## Hyocholic acid

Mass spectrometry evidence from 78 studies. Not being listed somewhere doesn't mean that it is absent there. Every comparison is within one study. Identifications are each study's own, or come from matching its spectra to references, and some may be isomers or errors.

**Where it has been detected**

  blood plasma (Homo sapiens)  13 studies
  feces (Mus musculus)  12 studies
  feces (Homo sapiens)  11 studies
  blood serum (Mus musculus)  8 studies
  blood serum (Homo sapiens)  7 studies
  cecal contents (Mus musculus)  5 studies
  colon contents (Mus musculus)  3 studies
  blood serum (Rattus norvegicus)  3 studies
  blood plasma (Mus musculus)  2 studies
  liver (Mus musculus)  2 studies
  feces (Rattus norvegicus)  2 studies
  cecal content (Rattus norvegicus)  2 studies
  blood serum (Sus scrofa)  2 studies
  jejunal contents (Sus scrofa)  2 studies
  feces (Felis catus)  1 study
  umbilical cord blood (Homo sapiens)  1 study
  meconium (Homo sapiens)  1 study
  colon (Homo sapiens)  1 study
  bile (Mus musculus)  1 study
  intestinal contents (Mus musculus)  1 study
  gut contents (Mus musculus)  1 study
  jejunal contents (Sus scrofa with Limosilactobacillus reuteri)  1 study
  jejunum (Sus scrofa)  1 study
  jejunal contents (Sus scrofa with Limosilactobacillus vaginalis)  1 study
  heart (Sus scrofa)  1 study

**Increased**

  gallbladder bile of mice fed a Western diet | constant light vs normal light, both on a Western diet | 2.6× (n=3)
  fasting blood plasma of adults in an inpatient feeding trial | ultra-processed diet vs unprocessed diet (2 weeks each, crossover) | 3.2× (n=20)
  serum of Sprague-Dawley rats | oxymatrine 160 mg/kg (8 weeks) vs untreated, both on high-fat diet | 3.3× (n=6)
  serum of male Sprague-Dawley rats | high humidity (14 days) vs standard humidity | 3× (n=6)
  cecal contents of female C57BL/6N mice | DSS-induced colitis vs normal control | 2.3× (n=6)
  cecal contents of male C57BL/6J mice | prior high-fat diet vs prior chow diet, both followed by 4 weeks of high-fat diet | 3.3× (n=6)
  caecal content of male C57BL/6J mice | high-fat diet vs normal diet, 3 days | 3.8× (n=4)
  caecal content of male C57BL/6J mice | high-fat diet vs normal diet, 56 days | 5.9× (n=5)
  caecal content of male C57BL/6J mice | antibiotics vs untreated, both on high-fat diet for 56 days | 26× (n=7)
  caecal content of male C57BL/6J mice | bile acid supplementation vs none, both on normal diet for 56 days | 1.9× (n=7)
  cultures of Lactobacillus reuteri GZ-1 in MRS medium | taurocholic acid (100 µM, 72 h) vs no bile acid | 3.9× (n=6)
  cultures of Lactobacillus reuteri GZ-1 in MRS medium | taurochenodeoxycholic acid (100 µM, 72 h) vs no bile acid | 6.6× (n=6)
  cultures of Lactobacillus reuteri GZ-1 in MRS medium | hyocholic acid (100 µM, 72 h) vs no bile acid | 13000× (n=6)
  feces of mice | NAFLD-inducing high-fat diet vs normal diet | 3.6× (n=6)
  feces of male C57BL/6J mice | cefaclor exposure vs no antibiotic | 1.8× (n=10)
  jejunal contents of neonatal piglets | oral L. vaginalis strain 244 vs PEDV infection alone | 3× (n=3)

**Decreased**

  blood serum of LPS-treated mice | high-fat diet vs normal diet, both with LPS | 2.6× (n=6)
  cecal contents of female C57BL/6N mice | Lactobacillus xujianguonis HT111-2 vs no treatment, both with DSS colitis | 7.9× (n=6)
  cecal contents of female C57BL/6N mice | Lactobacillus xujianguonis 06-2 vs no treatment, both with DSS colitis | 4.8× (n=6)
  feces of human infants | cholestatic jaundice vs healthy | 22× (n=16)
  feces of human infants | cholestatic jaundice vs impaired hepatic function | 71× (n=25)
  feces of female C57BL/6J mice | antibiotic treatment vs untreated | quantified only in control (n=8)